# 2-Methylbutyrylcarnitine

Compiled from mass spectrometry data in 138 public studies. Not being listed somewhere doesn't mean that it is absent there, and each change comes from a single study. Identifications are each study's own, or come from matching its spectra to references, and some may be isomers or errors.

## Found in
blood serum (Mus musculus)	15 studies
blood plasma (Homo sapiens)	13 studies
feces (Mus musculus)	12 studies
blood serum (Homo sapiens)	9 studies
liver (Mus musculus)	6 studies
blood serum (Rattus norvegicus)	6 studies
feces (Homo sapiens)	5 studies
blood plasma (Mus musculus)	4 studies
brain (Mus musculus)	2 studies
biceps femoris muscle (Sus scrofa)	2 studies
hindgut (Apis mellifera)	1 study
Malpighian tubules (Bombyx mori)	1 study
rumen fluid (Bos grunniens)	1 study
feces (Bos taurus)	1 study
milk (Bos taurus)	1 study
blood serum (Bos taurus)	1 study
rectal contents (Bos taurus)	1 study
blood plasma (Bos taurus)	1 study
skeletal muscle (Capra hircus)	1 study
feces (Cervus elaphus)	1 study
intestine (Danio rerio)	1 study
epidermis (Epinephelus fuscoguttatus x Epinephelus lanceolatus)	1 study
blood serum (Felis catus)	1 study
lung (Gallus gallus)	1 study
lung (Gallus gallus with Avian orthoavulavirus 1)	1 study
blood plasma (Gallus gallus)	1 study
breast muscle (Gallus gallus)	1 study
cecal contents (Gallus gallus)	1 study
cecum (Gallus gallus)	1 study
jejunal contents (Gallus gallus)	1 study
subcutaneous adipose tissue (Gallus gallus domesticus)	1 study
choanosome (Geodia barretti)	1 study
T47D cells (Homo sapiens)	1 study
carotid atherosclerotic plaque (Homo sapiens)	1 study
HepG2 cells (Homo sapiens)	1 study
seminal plasma (Homo sapiens)	1 study
vagina (Homo sapiens)	1 study
dried blood spot (Homo sapiens)	1 study
THLE-2 cells (Homo sapiens)	1 study
saliva (Homo sapiens)	1 study
cerebrospinal fluid (Homo sapiens)	1 study
breast milk (Homo sapiens)	1 study
skin fibroblasts (Homo sapiens)	1 study
kidney (Homo sapiens)	1 study
corneal epithelial cells (Homo sapiens)	1 study
corneal epithelial cells (Homo sapiens with Panax notoginseng)	1 study
blood plasma (Homo sapiens with Trypanosoma brucei)	1 study
oropharynx (Homo sapiens)	1 study
H9 embryonic stem cells (Homo sapiens)	1 study
follicular fluid (Homo sapiens)	1 study
urine (Homo sapiens)	1 study
hemolymph (Macrobrachium rosenbergii)	1 study
cerebral cortex (Mus musculus)	1 study
cecal contents (Mus musculus)	1 study
glioblastoma (Mus musculus)	1 study
lung (Mus musculus)	1 study
colon contents (Mus musculus)	1 study
femur (Mus musculus)	1 study
group 2 innate lymphoid cells (Mus musculus)	1 study
MC3T3-E1 cells (Mus musculus)	1 study
CD4+ T cells (Mus musculus)	1 study
colonic contents (Mus musculus)	1 study
kidney (Mus musculus)	1 study
bone marrow-derived macrophages (Mus musculus)	1 study
liver (Oncorhynchus mykiss)	1 study
trigeminal nucleus caudalis (Rattus norvegicus)	1 study
left ventricle (Rattus norvegicus)	1 study
liver (Rattus norvegicus)	1 study
CTX TNA2 cells (Rattus norvegicus)	1 study
blood plasma (Rattus norvegicus)	1 study
midgut (Sesamia inferens)	1 study
liver (Silurus meridionalis)	1 study
intestinal contents (Siniperca chuatsi)	1 study
choanosome (Stryphnus fortis)	1 study
abdominal subcutaneous adipose tissue (Sus scrofa)	1 study
perivascular adipose tissue (Sus scrofa)	1 study
bone marrow adipose tissue (Sus scrofa)	1 study
mesenteric adipose tissue (Sus scrofa)	1 study
epicardial adipose tissue (Sus scrofa)	1 study
omental adipose tissue (Sus scrofa)	1 study
subcutaneous adipose tissue (Sus scrofa)	1 study
intermuscular adipose tissue (Sus scrofa)	1 study
mammary adipose tissue (Sus scrofa)	1 study
pericardial adipose tissue (Sus scrofa)	1 study
perirenal adipose tissue (Sus scrofa)	1 study
retroperitoneal adipose tissue (Sus scrofa)	1 study
spleen-associated adipose tissue (Sus scrofa)	1 study
blood serum (Sus scrofa)	1 study
pupa (Telenomus remus)	1 study
semen (Tursiops truncatus)	1 study
seminal plasma (Tursiops truncatus)	1 study
choanosome (Weberella bursa)	1 study

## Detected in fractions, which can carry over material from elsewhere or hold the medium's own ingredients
duodenum, mucus (Camelus bactrianus)	1 study
jejunum, mucus (Camelus bactrianus)	1 study
ileum, mucus (Camelus bactrianus)	1 study

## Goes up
high-dose shengxian decoction vs untreated, both with doxorubicin-induced heart failure [blood serum of Sprague Dawley rats]: 2.1x (n=8)
M-CSF vs GM-CSF differentiation (7 days) [bone marrow-derived macrophages of C57BL/6J mice]: 9.8x (n=6)
infants vs their mothers, 3 months postpartum [stool of human infants vs stool of postpartum mothers]: 11x (n=41)
cefoperazone in drinking water vs clean water [feces of mice]: 170x (n=5)
menadione (2 h) vs DMSO vehicle [human Hep-G2 hepatoblastoma cells]: 3.7x (n=4)
antimycin A (2 h) vs DMSO vehicle [human Hep-G2 hepatoblastoma cells]: 4.6x (n=4)
mevastatin (2 h) vs DMSO vehicle [human Hep-G2 hepatoblastoma cells]: 1.5x (n=4)
hyperosmotic 480 mOsm vs 280 mOsm control (24 h) [human IOBA-NHC conjunctival epithelial cells]: 1.6x (n=5)

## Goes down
high-fat diet vs normal diet, both with LPS [blood serum of LPS-treated mice]: 2.5x (n=6)
doxorubicin-induced heart failure vs healthy control [blood serum of Sprague Dawley rats]: 2.5x (n=8)
wild vs captive red deer [feces of Gansu red deer (Cervus elaphus kansuensis)]: 7.1x (n=6)
PRODH knockdown vs scrambled shRNA, primed state [human H9 embryonic stem cells]: 2.8x (n=6)
14 °C vs 26 °C for 4 h [pupae of the egg parasitoid Telenomus remus dissected from Spodoptera frugiperda host eggs]: 1.5x (n=6)